Title: Phosphatidylethanolamine species in untreated wild-type adult Caenorhabditis elegans

Wild-type N2 nematodes received vehicle only for two days, from day four to day six of age, and were harvested whole. Phosphatidylethanolamines were measured by targeted reversed-phase LC-MS/MS in positive mode against a spiked PE internal standard. The names give total acyl carbons and double bonds only. At unit resolution, odd-chain species can overlap with ether-linked PE of similar mass.

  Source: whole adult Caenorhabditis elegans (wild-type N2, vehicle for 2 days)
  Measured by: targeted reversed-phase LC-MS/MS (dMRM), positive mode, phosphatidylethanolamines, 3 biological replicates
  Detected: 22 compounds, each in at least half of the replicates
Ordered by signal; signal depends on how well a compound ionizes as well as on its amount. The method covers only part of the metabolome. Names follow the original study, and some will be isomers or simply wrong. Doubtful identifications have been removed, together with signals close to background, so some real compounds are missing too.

PE 36:1; PE 35:1; PE 38:4; PE 34:3; PE 34:0; PE 34:1; PE 36:2; PE 38:5; PE 36:4; PE 32:1; PE 36:3; PE P-38:3; PE 34:2; PE 40:4; PE 35:2; PE 40:5.
PE 40:6; PE 30:1; PE 36:5; PE 40:2; PE 40:7; PE 30:2.

PE 36:1 leads, and the other prominent species mostly carry 34 to 38 carbons with zero to five double bonds. PE 35:1 is relatively prominent, which may reflect the worm's cyclopropane fatty acids or an ether-linked PE of the same nominal mass. Intensities were scaled to one internal standard, so ranks across species are approximate.